## Extracellular metabolites of young Coscinodiscus radiatus grown in Mameliella sp. CS4 culture filtrate

Young cells of the diatom Coscinodiscus radiatus, with associated bacteria reduced, were grown for 3 days in cell-free filtrate of Mameliella sp. CS4. This marine bacterium was isolated from the diatom's environment. It was grown in amino-acid-supplemented f/2 seawater medium and removed by centrifugation and 0.2 µm filtration before the diatoms were added. The conditioned medium was concentrated by solid-phase extraction and profiled by LC-MS for a panel of annotated compounds.

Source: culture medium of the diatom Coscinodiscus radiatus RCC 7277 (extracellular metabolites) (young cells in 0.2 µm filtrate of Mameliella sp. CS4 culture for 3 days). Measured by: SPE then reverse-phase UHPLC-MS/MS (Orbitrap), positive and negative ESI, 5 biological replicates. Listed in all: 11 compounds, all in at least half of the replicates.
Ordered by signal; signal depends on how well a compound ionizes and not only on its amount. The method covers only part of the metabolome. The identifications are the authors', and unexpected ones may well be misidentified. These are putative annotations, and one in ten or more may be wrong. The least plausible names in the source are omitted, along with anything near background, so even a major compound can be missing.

Betaine; Adenosine; Dimethylsulfoniopropionate; Phenylalanine; Choline; 5'-Methylthioadenosine; Carnitine; N6-Methyladenosine; 2,3-Dihydroxypropane-1-sulfonic acid; CAR 4:0; EPA.

Betaine and adenosine give the strongest signals, with DMSP and phenylalanine next. Phenylalanine was not among the amino acids added to the medium, and the filtrate holds bacterial products, so not every compound here need originate from the diatom.